# Polar compounds annotated in solvent fractions of a Clinacanthus nutans leaf ethanol extract (negative-ion LC-MS/MS)

Clinacanthus nutans is a Southeast Asian medicinal herb of the acanthus family whose leaves are used traditionally and are being studied for activity against nasopharyngeal carcinoma. Commercially sourced dried leaves were powdered and extracted with ethanol. The extract was then partitioned in turn into n-hexane, dichloromethane, ethyl acetate, methanol and water fractions. Each fraction was split into methanol/MTBE/water phases, and the lower aqueous (polar) phase was analysed by reversed-phase LC-QTOF tandem mass spectrometry in negative ion mode, with compounds named by matching spectra against reference libraries.

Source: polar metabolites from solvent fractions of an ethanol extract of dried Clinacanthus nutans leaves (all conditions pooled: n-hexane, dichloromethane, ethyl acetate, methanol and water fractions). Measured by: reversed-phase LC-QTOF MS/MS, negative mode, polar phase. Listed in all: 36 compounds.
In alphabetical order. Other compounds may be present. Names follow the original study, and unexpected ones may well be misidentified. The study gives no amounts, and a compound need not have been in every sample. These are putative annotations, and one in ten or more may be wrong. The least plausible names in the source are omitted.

12-Hydroxyjasmonic acid
13-HOTrE
4-Hydroxybenzaldehyde
4-Hydroxybenzoic acid
9-HOTrE
Aconitic acid
Adenine
Allantoin
Arabinose
Azelaic acid
Caffeic acid
Caffeoylquinic acid (tentative)
Citramalic acid
Citric acid
Coumaroyl hexoside (tentative)
DGMG 18:3
FA 18:3
Gluconic acid
Hypoxanthine
Indole-3-carboxaldehyde
Isoorientin
Isoschaftoside
Isovitexin
Malic acid
Nicotinic acid
Phenylalanine
Phosphate
Protocatechuic acid
Pyroglutamic acid
Quinic acid
Riboflavin
Salicylic acid
Sinapic acid
Tryptophan
Uridine
Vicenin 2

The list includes several C-glycosyl flavones built on apigenin and luteolin (isovitexin, isoorientin, vicenin 2 and isoschaftoside), alongside hydroxybenzoic and hydroxycinnamic acids such as caffeic, sinapic, protocatechuic and caffeoylquinic acid. Central-metabolism acids (citric, aconitic, malic acids) and nucleobases also appear, as do oxidised linolenic acid products such as 9-HOTrE, 13-HOTrE and 12-hydroxyjasmonic acid. The names come from library matching of an untargeted survey, and those marked tentative were not confirmed.